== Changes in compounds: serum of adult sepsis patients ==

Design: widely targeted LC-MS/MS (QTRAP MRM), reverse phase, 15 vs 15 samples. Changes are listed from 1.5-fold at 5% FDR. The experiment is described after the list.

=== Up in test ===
metabolite,fold change,replicates agreeing,q
7-Ketolithocholic acid,58-fold,2/2,0.002
3-Hydroxyhippuric acid,4.1-fold,12/15,0.02
Glycocholic acid,4.1-fold,12/15,0.03
N-Lactoyl-phenylalanine,2.9-fold,14/15,0.0003
Hippuric acid,2.1-fold,12/15,0.05
"12,13-DiHOME",1.7-fold,12/15,0.01
N4-Acetylcytidine,1.6-fold,12/15,0.04
"N1,N8-Diacetylspermidine",1.6-fold,14/15,0.0004

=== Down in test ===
name,fold change,replicates agreeing,q
Nicotinamide,2.7-fold,15/15,0.0004
LPC O-16:1,2.5-fold,13/15,0.0004
N1-Methyl-4-pyridone-3-carboxamide,2.4-fold,14/15,0.04
N1-Methyl-2-pyridone-5-carboxamide,2.4-fold,14/15,0.05
Azelaic acid,2.3-fold,14/15,0.006
LPA 16:0,2.3-fold,14/15,0.0003
CAR 18:0,2.1-fold,15/15,0.0003
Taurine,2-fold,13/15,0.01
CAR 18:2,2-fold,15/15,0.0004
LPC O-16:0,2-fold,14/15,0.01
Imidazoleacetic acid,2-fold,13/15,0.01
LPC 22:6,1.9-fold,13/15,0.01
LPC 17:0,1.9-fold,14/15,0.006
LPC 20:4,1.9-fold,13/15,0.002
LPC 16:0,1.7-fold,15/15,0.0004
LPC 22:5,1.7-fold,14/15,0.008
CAR 16:0,1.7-fold,14/15,0.0003
CAR 18:1,1.6-fold,15/15,0.0003

The two groups: carbapenem-resistant K. pneumoniae sepsis vs culture-negative sepsis. This compares serum from adults with sepsis caused by carbapenem-resistant Klebsiella pneumoniae against serum from adults with sepsis whose cultures were negative. All samples were taken at sepsis diagnosis. Carbapenem resistance leaves few antibiotic options. The resistant-infection patients had stayed in intensive care for at least 48 hours and acquired the infection after admission.

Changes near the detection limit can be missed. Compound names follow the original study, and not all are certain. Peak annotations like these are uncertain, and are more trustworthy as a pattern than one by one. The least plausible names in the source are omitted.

The bile acids 7-ketolithocholic acid and glycocholic acid are higher with resistant Klebsiella infection. A fold change this large in a patient cohort can be driven by a few individuals, for example through antibiotic effects on gut bacteria or bile-acid therapy. Lower levels are seen for nicotinamide and its breakdown products N1-methyl-2- and 4-pyridone-carboxamide, for taurine, and for lysophosphatidylcholines and long-chain acylcarnitines; some of these differences may reflect illness severity and ICU treatment.